**Lipid mediators in bronchoalveolar lavage fluid of C57BL/6 mice 9 days after influenza A PR8 infection versus mock**

Mice of the C57BL/6 strain received a low dose (200 PFU) of the mouse-adapted influenza A virus PR8, and control mice received PBS. The lungs were lavaged with cold PBS. Oxidized fatty acids and eicosanoids in the fluid were measured with a targeted LC-MS/MS panel using stable isotope dilution. By nine days PR8 infection in mice is usually at or near its peak of lung inflammation.

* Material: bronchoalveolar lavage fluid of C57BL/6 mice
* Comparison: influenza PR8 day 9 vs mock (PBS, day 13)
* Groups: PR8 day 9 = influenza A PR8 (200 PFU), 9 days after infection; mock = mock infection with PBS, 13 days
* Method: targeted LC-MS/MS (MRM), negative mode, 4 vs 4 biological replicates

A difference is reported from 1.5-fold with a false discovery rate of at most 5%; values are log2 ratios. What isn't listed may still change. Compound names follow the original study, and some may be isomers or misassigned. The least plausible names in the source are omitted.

Of 63 compounds compared, 47 were higher and 2 lower in “PR8 day 9” than in “mock”.

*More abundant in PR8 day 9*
* 5,6-EET; +4.7
* 11-HDoHE; +4.3
* Adrenic acid; +4.0
* 19,20-DiHDPA; +4.0
* 10-HDoHE; +3.9
* 6,15-Diketo-13,14-dihydro-PGF1a; +3.7
* 18-HETE; +3.7
* 13-HOTrE(gamma); +3.5
* 9,10-EpOME; +3.4
* tetranor-12R-HETE; +3.2
* 17-HDoHE; +3.2
* 16-HDoHE; +3.1
* 14-HDoHE; +3.0
* 5-oxoETE; +3.0
* 11,12-DiHETrE; +3.0
* 13-HDoHE; +3.0
* 15-HETrE; +2.9
* 13-HODE; +2.9
* 14,15-EET; +2.8
* 8-HDoHE; +2.8
* 14,15-DiHETrE; +2.8
* 12,13-EpOME; +2.7
* 8-HETE; +2.7
* Prostaglandin J2; +2.7
* Arachidonic acid; +2.6
* 15-HETE; +2.6
* 11-HETE; +2.6
* 13-HOTrE; +2.6
* 9-HODE; +2.6
* 19(20)-EpDPE; +2.4
* PGD2; +2.4
* 12,13-DiHOME; +2.4
* 4-HDoHE; +2.4
* 11,12-EET; +2.3
* 15-HEPE; +2.3
* 9,10-DiHOME; +2.3
* 13-OxoODE; +2.1
* Prostaglandin F1alpha; +1.8
* 13,14-Dihydro-15-keto-PGE2; +1.8
* 12-HEPE; +1.7
* 5-HETE; +1.7
* 12-HETE; +1.7
* 9-HOTrE; +1.6
* LTE4; +1.6
* 12-HHTrE; +1.6
* 8,9-DiHETrE; +1.3
* 20-HDoHE; +1.2

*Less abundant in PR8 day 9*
* LTC4; -3.0
* LTB4; -1.9

Free arachidonic and adrenic acid rise along with many of their oxidation products. These include P450 epoxides and diols, 5-, 8-, 11- and 15-HETE, a series of DHA-derived HDoHEs, linoleate-derived HODEs and EpOMEs, and the prostaglandins PGD2 and PGJ2. LTC4 and LTB4 are lower than in mock lavage. Infected lavage fluid includes plasma leakage and inflammatory cells, and controls were taken at day 13 only.